## Methyl indole-3-acetate

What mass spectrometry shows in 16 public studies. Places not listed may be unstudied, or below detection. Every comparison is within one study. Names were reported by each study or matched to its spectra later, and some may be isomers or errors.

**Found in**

  blood plasma (Homo sapiens) [6 studies]
  blood serum (Homo sapiens) [4 studies]
  blood serum (Mus musculus) [3 studies]
  seed (Amaranthus caudatus) [1 study]
  seed (Amaranthus cruentus) [1 study]
  seed (Amaranthus hypochondriacus) [1 study]
  leaf (Polygonatum kingianum) [1 study]
  leaf (Zea mays) [1 study]

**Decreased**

  EDTA blood plasma of adults | transplant recipients at acute GvHD onset vs healthy sibling donors | 2.8x (n=12)